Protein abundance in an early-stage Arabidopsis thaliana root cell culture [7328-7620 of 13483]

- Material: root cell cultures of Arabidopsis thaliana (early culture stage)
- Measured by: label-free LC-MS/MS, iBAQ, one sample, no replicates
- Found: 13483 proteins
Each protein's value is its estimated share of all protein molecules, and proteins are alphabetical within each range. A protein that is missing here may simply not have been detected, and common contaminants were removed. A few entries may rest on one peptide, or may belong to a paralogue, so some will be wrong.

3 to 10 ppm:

| gene name | accession | name |
| --- | --- | --- |
| ABCI19 | Q3EDJ0 | ABC transporter I family member 19 |
| ADS3 | Q949X0 | Palmitoyl-monogalactosyldiacylglycerol delta-7 desaturase, chloroplastic |
| ADT5 | Q9FNJ8 | Arogenate dehydratase 5, chloroplastic |
| AFB2 | Q9LW29 | Protein AUXIN SIGNALING F-BOX 2 |
| ALB3 | Q8LBP4 | Inner membrane protein ALBINO3, chloroplastic |
| APC2 | Q9FI43 | Calcium-dependent mitochondrial ATP-magnesium/phosphate carrier protein 2 |
| APC5 | Q8H1U4 | Anaphase-promoting complex subunit 5 |
| APY7 | F4JSH1 | Probable apyrase 7 |
| ARF7 | P93022 | Auxin response factor 7 |
| At1g06050 | AT1G06050 | Protein ENHANCED DISEASE RESISTANCE 2 C-terminal domain-containing protein |
| At1g06060 | AT1G06060 | LisH and RanBPM domains containing protein |
| At1g09794 | AT1G09794 | Cx9C motif-containing protein 4 |
| At1g11090 | AT1G11090 | (thale cress) hypothetical protein |
| At1g12380 | AT1G12380 | DUF7963 domain-containing protein |
| At1g14340 | AT1G14340 | (thale cress) hypothetical protein |
| At1g14990 | AT1G14990 | (thale cress) hypothetical protein |
| AT1G18360 | AT1G18360 |  |
| At1g19690 | AT1G19690 | At1g19690 |
| AT1G24090 | AT1G24090 |  |
| At1g26160 | AT1G26160 | 5'-deoxynucleotidase |
| At1g26450 | Q9FZD0 | Carbohydrate-binding X8 domain-containing protein |
| AT1G33330 | AT1G33330 |  |
| At1g34300 | Q9XID3 | G-type lectin S-receptor-like serine/threonine-protein kinase At1g34300 |
| At1g36980 | AT1G36980 | (thale cress) hypothetical protein |
| At1g49975 | AT1G49975 | AT1G49975 protein |
| AT1G50120 | AT1G50120 |  |
| At1g50140 | AT1G50140 | P-loop containing nucleoside triphosphate hydrolases superfamily protein |
| At1g50910 | AT1G50910 | Uncharacterized protein At1g50910 |
| At1g51310 | AT1G51310 | tRNA-5-taurinomethyluridine 2-sulfurtransferase |
| At1g53800 | AT1G53800 | Muscle M-line assembly protein |
| At1g58025 | AT1G58025 | DNA-binding bromodomain-containing protein |
| At1g61100 | AT1G61100 | Disease resistance protein (TIR class) |
| At1g65010 | F4I8B9 | Putative WEB family protein At1g65010, chloroplastic |
| At1g69210 | AT1G69210 | (thale cress) hypothetical protein |
| At1g72410 | AT1G72410 | COP1-interacting protein-like protein |
| At1g73650 | AT1G73650 | Steroid 5-alpha reductase C-terminal domain-containing protein |
| At1g73930 | AT1G73930 | AT1G73930 protein |
| At1g73970 | AT1G73970 | Obscurin-like protein |
| At1g74150 | AT1G74150 | Galactose oxidase/kelch repeat superfamily protein |
| At1g79190 | AT1G79190 | ARM repeat superfamily protein |
| At2g01070 | AT2G01070 | Lung seven transmembrane receptor family protein |
| At2g02680 | AT2G02680 | Cysteine/Histidine-rich C1 domain family protein |
| At2g03690 | Q9ZPR0 | Ubiquinone biosynthesis protein COQ4 homolog, mitochondrial |
| At2g04500 | AT2G04500 | Cysteine/Histidine-rich C1 domain family protein |
| At2g04690 | AT2G04690 | Pyridoxamine 5'-phosphate oxidase family protein |
| At2g12462 | AT2G12462 | Sterile alpha motif (SAM) domain protein |
| At2g16900 | AT2G16900 | Expressed protein |
| At2g19400 | AT2G19400 | non-specific serine/threonine protein kinase |
| At2g20020 | Q9SL79 | CRS2-associated factor 1, chloroplastic |
| At2g22270 | AT2G22270 | Hematological/neurological-like protein |
| At2g25720 | AT2G25720 | Uncharacterized protein |
| At2g29020 | AT2G29020 | At2g29020/T9I4.10 |
| At2g32020 | AT2G32020 | N-acetyltransferase domain-containing protein |
| At2g34340 | AT2G34340 | Senescence regulator |
| At2g38680 | AT2G38680 | 5'-nucleotidase |
| At2g41050 | AT2G41050 | PQ-loop repeat family protein / transmembrane family protein |
| At2g44830 | AT2G44830 | non-specific serine/threonine protein kinase |
| At2g46290 | AT2G46290 | Eukaryotic translation initiation factor 3 subunit I |
| AT2G46890 | AT2G46890 | Oxidoreductase |
| At3g02400 | AT3G02400 | FHA domain-containing protein |
| At3g06340 | AT3G06340 | AT3G06340 protein |
| At3g12460 | AT3G12460 | 3'-5' exonuclease domain-containing protein |
| At3g14075 | AT3G14075 | Uncharacterized protein At3g14075 |
| At3g15240 | AT3G15240 | Uncharacterized protein At3g15240 |
| At3g17800 | Q9LVJ0 | UV-B-induced protein At3g17800, chloroplastic |
| At3g23310 | AT3G23310 | non-specific serine/threonine protein kinase |
| At3g24180 | AT3G24180 | Non-lysosomal glucosylceramidase |
| At3g33530 | AT3G33530 | Transducin family protein / WD-40 repeat family protein |
| At3g45830 | AT3G45830 | DEUBAD domain-containing protein |
| At3g47910 | AT3G47910 | USP domain-containing protein |
| At3g47940 | AT3G47940 | (thale cress) hypothetical protein |
| AT3G48050 | AT3G48050 |  |
| At3g48120 | AT3G48120 | Serine/arginine-rich splicing factor |
| At3g48440 | Q9STM4 | Zinc finger CCCH domain-containing protein 43 |
| At3g52100 | AT3G52100 | RING/FYVE/PHD-type zinc finger family protein |
| At3g55540 | AT3G55540 | NTF2 domain-containing protein |
| At3g56320 | AT3G56320 | Polymerase nucleotidyl transferase domain-containing protein |
| At3g58210 | Q9M2J5 | MATH domain and coiled-coil domain-containing protein At3g58210 |
| At3g58630 | AT3G58630 | Sequence-specific DNA binding transcription factor |
| At3g59430 | AT3G59430 | Uncharacterized protein |
| At3g60150 | AT3G60150 | NADH dehydrogenase ubiquinone 1 alpha subcomplex assembly factor-like protein (DUF498/DUF598) |
| At3g62330 | AT3G62330 | Zinc knuckle (CCHC-type) family protein |
| At4g01330 | AT4G01330 | non-specific serine/threonine protein kinase |
| At4g01410 | AT4G01410 | At4g01410 |
| AT4G01880 | AT4G01880 |  |
| At4g06744 | Q8W3M4 | Uncharacterized protein At4g06744 |
| At4g08510 | AT4G08510 | Mediator of RNA polymerase II transcription subunit-like protein |
| At4g11970 | AT4G11970 | YTH domain-containing family protein |
| At4g16580 | Q9SUK9 | Probable protein phosphatase 2C 55 |
| At4g16710 | AT4G16710 | (thale cress) hypothetical protein |
| At4g23440 | AT4G23440 | Uncharacterized protein At4g23440 |
| At4g25770 | AT4G25770 | (thale cress) hypothetical protein |
| At4g29440 | AT4G29440 | Uncharacterized protein AT4g29440 |
| At4g34220 | Q94C77 | Receptor protein kinase-like protein At4g34220 |
| At4g35500 | AT4G35500 | non-specific serine/threonine protein kinase |
| AT4G38810 | AT4G38810 |  |
| At4g38980 | AT4G38980 | Uncharacterized protein At4g38980 |
| At4g39235 | AT4G39235 | At4g39235 |
| AT5G04760 | AT5G04760 |  |
| At5g05240 | AT5G05240 | Cation-transporting ATPase |
| At5g05950 | AT5G05950 | (thale cress) hypothetical protein |
| At5g06050 | Q9FG39 | Probable methyltransferase PMT12 |
| AT5G07810 | AT5G07810 |  |
| At5g10110 | AT5G10110 | DNA-directed RNA polymerase subunit beta |
| At5g11380 | AT5G11380 | 1-deoxy-D-xylulose-5-phosphate synthase |
| At5g12100 | Q9FMQ1 | Pentatricopeptide repeat-containing protein At5g12100, mitochondrial |
| At5g13950 | AT5G13950 | DEUBAD domain-containing protein |
| At5g14390 | AT5G14390 | Serine aminopeptidase S33 domain-containing protein |
| At5g15680 | AT5G15680 | (thale cress) hypothetical protein |
| At5g16010 | AT5G16010 | 3-oxo-5-alpha-steroid 4-dehydrogenase family protein |
| AT5G17370 | AT5G17370 |  |
| At5g17460 | AT5G17460 | (thale cress) hypothetical protein |
| At5g17760 | Q9FN75 | AAA-ATPase At5g17760 |
| At5g18470 | AT5G18470 | Bulb-type lectin domain-containing protein |
| At5g18630 | AT5G18630 | Alpha/beta-Hydrolases superfamily protein |
| At5g18950 | Q8GYM2 | Pentatricopeptide repeat-containing protein At5g18950 |
| At5g19070 | AT5G19070 | VTT domain-containing protein |
| At5g19100 | AT5G19100 | Eukaryotic aspartyl protease family protein |
| At5g25070 | AT5G25070 | Neurofilament light protein |
| At5g27560 | AT5G27560 | DUF1995 domain protein, putative (DUF1995) |
| At5g35970 | AT5G35970 | AT5G35970 protein |
| At5g37540 | AT5G37540 | Peptidase A1 domain-containing protein |
| At5g37980 | AT5G37980 | Enoyl reductase (ER) domain-containing protein |
| AT5G41120 | AT5G41120 |  |
| At5g41850 | AT5G41850 | KANL3/Tex30 alpha/beta hydrolase-like domain-containing protein |
| At5g42660 | AT5G42660 | TOD1/MUCI70 glycosyltransferase-like domain-containing protein |
| AT5G45500 | AT5G45500 |  |
| At5g45590 | AT5G45590 | (thale cress) hypothetical protein |
| At5g46420 | AT5G46420 | Uncharacterized protein At5g46420 |
| AT5G47420 | AT5G47420 |  |
| At5g49580 | AT5G49580 | J domain-containing protein |
| At5g50150 | AT5G50150 | AT5G50150 protein |
| At5g51560 | AT5G51560 | Protein kinase domain-containing protein |
| At5g52180 | AT5G52180 | Dbj|BAA83359.1 |
| At5g52420 | AT5G52420 | DUF7733 domain-containing protein |
| At5g52910 | AT5G52910 | Uncharacterized protein At5g52910 |
| At5g52980 | AT5G52980 | ATPase, vacuolar ER assembly factor, Vma12 |
| At5g53045 | AT5G53045 | At5g53043 |
| AT5G53700 | AT5G53700 |  |
| At5g53930 | AT5G53930 | Uncharacterized protein |
| At5g54855 | AT5G54855 | AT1g27100/T7N9_16 |
| At5g57170 | AT5G57170 | L-dopachrome isomerase |
| At5g57210 | AT5G57210 | Rab-GAP TBC domain-containing protein |
| At5g57700 | AT5G57700 | Sialidase domain-containing protein |
| At5g58300 | Q9LVM0 | Probable inactive receptor kinase At5g58300 |
| At5g59140 | AT5G59140 | Elongin-C |
| At5g63200 | AT5G63200 | (thale cress) hypothetical protein |
| At5g64970 | Q9LV81 | Probable mitochondrial adenine nucleotide transporter BTL3 |
| At5g65540 | AT5G65540 | Transcription initiation factor TFIID subunit |
| At5g65650 | AT5G65650 | Uncharacterized protein |
| At5g66470 | Q8VZ74 | GTPase ERA-like, chloroplastic |
| At5g66830 | Q9FKZ7 | Putative F-box protein At5g66830 |
| ATG1A | Q94C95 | Serine/threonine-protein kinase ATG1a |
| ATG6 | Q9M367 | Beclin-1-like protein |
| ATJ10 | Q8GYX8 | Chaperone protein dnaJ 10 |
| ATP6-1 | P93298 | ATP synthase subunit a-1 |
| ATXR3 | O23372 | Histone-lysine N-methyltransferase ATXR3 |
| B'THETA | Q8LF36 | Serine/threonine protein phosphatase 2A 57 kDa regulatory subunit B' theta isoform |
| BAM3 | O23553 | Beta-amylase 3, chloroplastic |
| BGAL1 | Q9SCW1 | Beta-galactosidase 1 |
| BHLH3 | O23487 | Transcription factor bHLH3 |
| BPM2 | Q9M8J9 | BTB/POZ and MATH domain-containing protein 2 |
| BSK2 | Q9LS26 | Serine/threonine-protein kinase BSK2 |
| BSK3 | Q8W4L3 | Serine/threonine-protein kinase BSK3 |
| BSK6 | Q9M324 | Serine/threonine-protein kinase BSK6 |
| CFM2 | Q8L7C2 | CRM-domain containing factor CFM2, chloroplastic |
| CHX18 | Q9FFR9 | Cation/H(+) antiporter 18 |
| CML38 | Q9SRE6 | Calcium-binding protein CML38 |
| CPK13 | Q8W4I7 | Calcium-dependent protein kinase 13 |
| CSLA2 | Q9FNI7 | Glucomannan 4-beta-mannosyltransferase 2 |
| CSTF50 | Q8L4J2 | Cleavage stimulation factor subunit 50 |
| CXE9 | O64641 | Probable carboxylesterase 9 |
| CYSD1 | Q9S6Z7 | Bifunctional L-3-cyanoalanine synthase/cysteine synthase D1 |
| CytHPPK/DHPS | Q1ENB6 | Folate synthesis bifunctional protein |
| DEGP8 | Q9LU10 | Protease Do-like 8, chloroplastic |
| DHNAT1 | Q9SX65 | 1,4-dihydroxy-2-naphthoyl-CoA thioesterase 1 |
| DJ1C | Q8VY09 | Protein DJ-1 homolog C |
| DOF1.7 | O82155 | Dof zinc finger protein DOF1.7 |
| DTX33 | Q9SX83 | Protein DETOXIFICATION 33 |
| EFL2 | Q94BS8 | Protein ELF4-LIKE 2 |
| EMB1687 | Q6AWV1 | Probable ribonuclease P/MRP protein subunit POP5 |
| EMB2759 | AT5G63050 |  |
| ENDO5 | F4JJL3 | Endonuclease 5 |
| ESD4 | Q94F30 | Ubiquitin-like-specific protease ESD4 |
| FAB1D | Q9XID0 | Putative 1-phosphatidylinositol-3-phosphate 5-kinase FAB1D |
| FLD | Q9CAE3 | Protein FLOWERING LOCUS D |
| FLN2 | F4I0K2 | Fructokinase-like 2, chloroplastic |
| FLS1 | Q96330 | Flavonol synthase/flavanone 3-hydroxylase |
| FUC95A | Q8L7W8 | Alpha-L-fucosidase 2 |
| GAUT3 | Q0WQD2 | Probable galacturonosyltransferase 3 |
| GID1A | Q9MAA7 | Gibberellin receptor GID1A |
| GLR2.2 | Q9SHV1 | Glutamate receptor 2.2 |
| GMD1 | Q9SNY3 | GDP-mannose 4,6 dehydratase 1 |
| GSTF3 | Q9SLM6 | Glutathione S-transferase F3 |
| GSTF4 | Q84TK0 | Glutathione S-transferase F4 |
| GTE2 | Q9LXA7 | Transcription factor GTE2 |
| HRD1A | Q9LW77 | ERAD-associated E3 ubiquitin-protein ligase HRD1A |
| IAA18 | O24408 | Auxin-responsive protein IAA18 |
| ICMTB | Q93W54 | Protein-S-isoprenylcysteine O-methyltransferase B |
| IP5P15 | Q84W55 | Type II inositol polyphosphate 5-phosphatase 15 |
| IQM4 | O64851 | IQ domain-containing protein IQM4 |
| IRX10L | Q940Q8 | Probable beta-1,4-xylosyltransferase IRX10L |
| KCS20 | Q9FG87 | 3-ketoacyl-CoA synthase 20 |
| KN | Q42374 | Syntaxin-related protein KNOLLE |
| LCBK1 | Q9LRB0 | Sphingoid long-chain bases kinase 1 |
| LECRK41 | O80939 | L-type lectin-domain containing receptor kinase IV.1 |
| LOJ | O80958 | Pentatricopeptide repeat-containing protein At2g39230, mitochondrial |
| LPXA | Q9SU91 | Probable acyl-[acyl-carrier-protein]--UDP-N-acetylglucosamine O-acyltransferase, mitochondrial |
| MAIN | Q9LMT7 | Protein MAINTENANCE OF MERISTEMS |
| MAN7 | Q9FJZ3 | Mannan endo-1,4-beta-mannosidase 7 |
| MANP | Q9LW44 | Putative mannan endo-1,4-beta-mannosidase P |
| MAP65-4 | Q9LZY0 | 65-kDa microtubule-associated protein 4 |
| MED21 | C0LU16 | Mediator of RNA polymerase II transcription subunit 21 |
| MRS2-1 | Q9S9N4 | Magnesium transporter MRS2-1 |
| MSRB1 | Q9C8M2 | Peptide methionine sulfoxide reductase B1, chloroplastic |
| MSRB9 | Q84JT6 | Peptide methionine sulfoxide reductase B9 |
| MSSP1 | Q96290 | Monosaccharide-sensing protein 1 |
| MUB3 | Q9SW27 | Membrane-anchored ubiquitin-fold protein 3 |
| NEN2 | Q0V842 | Protein NEN2 |
| NET4B | Q84VY2 | Protein NETWORKED 4B |
| NRPD1 | Q9LQ02 | DNA-directed RNA polymerase IV subunit 1 |
| OFUT13 | Q8RY81 | O-fucosyltransferase 13 |
| OFUT9 | Q8H1E6 | O-fucosyltransferase 9 |
| ORLIKE | Q8VYD8 | Protein ORANGE-LIKE, chloroplastic |
| OSCA1.6 | Q8VZM5 | Hyperosmolality-gated Ca2+ permeable channel 1.6 |
| PAE12 | Q9SFF6 | Pectin acetylesterase 12 |
| PAI2 | Q42527 | N-(5'-phosphoribosyl)anthranilate isomerase 2, chloroplastic |
| PAIPP2 | F4KE59 | Protein PARALOG OF AIPP2 |
| PAL2 | P45724 | Phenylalanine ammonia-lyase 2 |
| PANK1 | O80765 | Pantothenate kinase 1 |
| PERK8 | Q9FFW5 | Proline-rich receptor-like protein kinase PERK8 |
| PEX16 | Q8S8S1 | Peroxisome biogenesis protein 16 |
| PHL3 | Q8LAJ7 | Protein PHR1-LIKE 3 |
| PIP2-3 | P30302 | Aquaporin PIP2-3 |
| POLIA | F4I6M1 | DNA polymerase I A, chloroplastic/mitochondrial |
| POT7 | Q9FY75 | Potassium transporter 7 |
| PP2C68 | Q84JD5 | Probable protein phosphatase 2C 68 |
| PPD7 | F4J7A7 | PsbP domain-containing protein 7, chloroplastic |
| PTAC6 | Q9XI19 | PLASTID TRANSCRIPTIONALLY ACTIVE protein 6, chloroplastic |
| PUMP3 | Q9XI74 | Mitochondrial uncoupling protein 3 |
| QKY | B8XCH5 | Protein QUIRKY |
| RAD4 | Q8W489 | DNA repair protein RAD4 |
| RAD5A | Q9FNI6 | DNA repair protein RAD5A |
| RBL14 | Q8RXW0 | Rhomboid-like protein 14, mitochondrial |
| RBL17 | B3H707 | Rhomboid-like protein 17, chloroplastic |
| RF298 | Q0WPJ7 | Putative E3 ubiquitin-protein ligase RF298 |
| RH44 | Q9FZ92 | Putative DEAD-box ATP-dependent RNA helicase 44 |
| RIK | Q9LIA4 | Protein RIK |
| RLT1 | F4HY56 | Homeobox-DDT domain protein RLT1 |
| RPL35AD | P51422 | Large ribosomal subunit protein eL33x |
| RRP6L3 | A9LLI8 | Protein RRP6-like 3 |
| RTNLB11 | Q9LT71 | Reticulon-like protein B11 |
| SAC3B | F4JAU2 | SAC3 family protein B |
| SCO2 | Q93YN0 | Protein disulfide-isomerase SCO2 |
| SDH1-2 | Q9ZPX5 | Succinate dehydrogenase [ubiquinone] flavoprotein subunit 2, mitochondrial |
| SEC23G | Q84WI4 | Protein transport protein SEC23 G |
| SEN2 | Q9LSS3 | tRNA-splicing endonuclease subunit Sen2-2 |
| SKI3 | F4I3Z5 | Tetratricopeptide repeat protein SKI3 |
| SPL2 | Q9SYH3 | E3 ubiquitin-protein ligase SPL2 |
| SPP3B | Q93XN8 | Probable sucrose-phosphatase 3b |
| SRK2D | Q39192 | Serine/threonine-protein kinase SRK2D |
| SRPK4 | AT3G53030 |  |
| SS3 | F4IAG2 | Starch synthase 3, chloroplastic/amyloplastic |
| STR6 | Q94AC1 | Rhodanese-like domain-containing protein 6 |
| SULTR1;1 | Q9SAY1 | Sulfate transporter 1.1 |
| SUVR1 | Q946J2 | Probable inactive histone-lysine N-methyltransferase SUVR1 |
| SUVR3 | Q9SRV2 | Histone-lysine N-methyltransferase SUVR3 |
| TAD2 | Q6IDB6 | tRNA-specific adenosine deaminase TAD2 |
| TADA | Q9S7I0 | tRNA(adenine(34)) deaminase, chloroplastic |
| TBL18 | Q8VYS5 | Protein trichome birefringence-like 18 |
| TET7 | Q9SUD4 | Tetraspanin-7 |
| THO7B | Q9M8T6 | THO complex subunit 7B |
| TIFY3B | Q9C5K8 | Protein TIFY 3B |
| TIM21 | Q1G3L1 | Probable mitochondrial import inner membrane translocase subunit TIM21 |
| TIM23-3 | Q9S837 | Mitochondrial import inner membrane translocase subunit TIM23-3 |
| TOM2AH2 | Q93XY5 | Tetraspanin-18 |
| TPR9 | AT1G33400 |  |
| TRAF1A | Q8RY18 | TNF receptor-associated factor homolog 1a |
| UBC6 | P42750 | Ubiquitin-conjugating enzyme E2 6 |
| UBP9 | Q93Y01 | Ubiquitin carboxyl-terminal hydrolase 9 |
| UCH1 | Q9FFF2 | Ubiquitin carboxyl-terminal hydrolase |
| UGT71B7 | Q9LSY5 | UDP-glycosyltransferase 71B7 |
| UGT76C4 | Q9FI98 | UDP-glycosyltransferase 76C4 |
| ULP1C | Q8RWN0 | Ubiquitin-like-specific protease 1C |
| UMK1 | Q8VY84 | Probable UMP-CMP kinase 1 |
| UVH3 | Q9ATY5 | DNA repair protein UVH3 |
| VHA-d1 | Q9LJI5 | V-type proton ATPase subunit d1 |
| VP22-1 | Q5M759 | Vacuolar protein sorting-associated protein 22 homolog 1 |
| WCRKC2 | Q8VZT6 | Thioredoxin-like 3-2, chloroplastic |
| XBAT35 | Q4FE47 | Putative E3 ubiquitin-protein ligase XBAT35 |
| XLG3 | Q9C516 | Extra-large guanine nucleotide-binding protein 3 |
| YDA | Q9CAD5 | Mitogen-activated protein kinase kinase kinase YODA |
| Z-ISO | Q9SAC0 | 15-cis-zeta-carotene isomerase, chloroplastic |